**N5-Acetylornithine**

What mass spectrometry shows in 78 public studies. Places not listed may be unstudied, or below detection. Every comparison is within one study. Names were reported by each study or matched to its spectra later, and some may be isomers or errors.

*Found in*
• blood plasma (Homo sapiens): 15 studies
• blood serum (Mus musculus): 7 studies
• blood serum (Homo sapiens): 6 studies
• feces (Homo sapiens): 5 studies
• urine (Homo sapiens): 3 studies
• blood plasma (Mus musculus): 3 studies
• head (Drosophila melanogaster): 2 studies
• breast milk (Homo sapiens): 2 studies
• cecal contents (Mus musculus): 2 studies
• gastrocnemius muscle (Mus musculus): 2 studies
• liver (Mus musculus): 2 studies
• quadriceps muscle (Mus musculus): 2 studies
• brain (Mus musculus): 2 studies
• grain (Oryza sativa): 2 studies
• cecal content (Rattus norvegicus): 2 studies
• blood serum (Rattus norvegicus): 2 studies
• leaf (Amaranthus caudatus): 1 study
• seed (Amaranthus caudatus): 1 study
• seed (Amaranthus cruentus): 1 study
• seed (Amaranthus hypochondriacus): 1 study
• milk (Bos taurus): 1 study
• whole body (Drosophila melanogaster): 1 study
• feces (Felis catus): 1 study
• cecal contents (Gallus gallus): 1 study
• HEK293 cells (Homo sapiens): 1 study
• colostrum (Homo sapiens): 1 study
• bronchial epithelial lining fluid (Homo sapiens): 1 study
• nasal lavage fluid (Homo sapiens): 1 study
• sputum (Homo sapiens): 1 study
• Ramos cells (Homo sapiens): 1 study
• B cells (Homo sapiens with Human gammaherpesvirus 4): 1 study
• PC-3M cells (Homo sapiens): 1 study
• skin (Homo sapiens): 1 study
• patient-derived xenograft tumor (Homo sapiens with Mus musculus): 1 study
• meconium (Homo sapiens): 1 study
• glioblastoma xenograft (Homo sapiens with Mus musculus): 1 study
• pancreas (Homo sapiens): 1 study
• Panc 10.05 cells (Homo sapiens): 1 study
• ISE6 cells (Ixodes scapularis): 1 study
• ISE6 cells (Ixodes scapularis with Anaplasma phagocytophilum): 1 study
• ISE6 cells (Ixodes scapularis with Borrelia burgdorferi): 1 study
• ISE6 cells (Ixodes scapularis with Rickettsia buchneri): 1 study
• seed (Medicago truncatula): 1 study
• lung (Mus musculus): 1 study
• lens (Mus musculus): 1 study
• lens fiber cells (Mus musculus): 1 study
• epididymal white adipose tissue (Mus musculus): 1 study
• visceral white adipose tissue (Mus musculus): 1 study
• placenta (Mus musculus): 1 study
• fetal serum (Mus musculus): 1 study
• cerebral cortex (Mus musculus): 1 study
• striatum (Mus musculus): 1 study
• heart (Mus musculus): 1 study
• feces (Mus musculus): 1 study
• blood serum (Sus scrofa): 1 study
• heart (Sus scrofa): 1 study
• leaf (Vitis vinifera): 1 study
• supragingival dental plaque (microbial community with Homo sapiens): 1 study

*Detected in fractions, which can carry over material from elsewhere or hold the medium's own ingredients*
• cultured cells, culture medium (Enterococcus faecalis): 1 study
• cultured cells, culture medium (Klebsiella aerogenes): 1 study
• cultured cells, culture medium (Morganella morganii): 1 study
• MSIE cells, culture medium (Mus musculus): 1 study
• cultured cells, culture medium (Proteus mirabilis): 1 study
• cultured cells, culture medium (Providencia stuartii): 1 study
• cultured cells, culture medium (Staphylococcus aureus): 1 study

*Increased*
• high-fat diet vs standard diet, wild type — blood serum of adult male C57BL/6J mice — 1.9× (n=4)
• calorie restriction (fasted overnight) vs ad libitum feeding (not fasted) — blood serum of 87-week-old female C57BL/6J mice — 1.6× (n=8)
• high-fat diet vs standard diet, wild type — epididymal white adipose tissue of adult male C57BL/6J mice — 2.4× (n=5)
• redeye mutant vs iso31 control — heads of mixed-sex adult Drosophila melanogaster on the iso31 background — 2.3× (n=5)
• KMT9α siRNA knockdown vs control siRNA (72 h) — human PC-3M prostate cancer cells — 1.6× (n=6)
• cultivar Hopi Red Dye vs Golden Giant — mature grains of Amaranthus cruentus — 4× (n=3)

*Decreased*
• acute GVHD onset vs no GVHD (day 90), allogeneic stem cell transplant recipients — human EDTA blood plasma from adults in HLA-identical sibling stem cell transplant pairs — 1.9× (n=26)
• transplant recipients at acute GVHD onset vs healthy sibling donors — human EDTA blood plasma from adults in HLA-identical sibling stem cell transplant pairs — 3.1× (n=26)
• antibiotic treatment vs untreated — feces of female C57BL/6J mice — 90× (n=8)
• hd4 mutant vs wild type — dehusked grain of Hassawi red rice (Oryza sativa) — 1.8× (n=3)
• esca scorched vs chlorotic leaves — leaves of field-grown Vitis vinifera 'Malvasia Fina' vines — 2.3× (n=6)
• postnatal day 3 vs embryonic day 18 — lenses of wild-type C57BL/6J mice — 10× (n=4)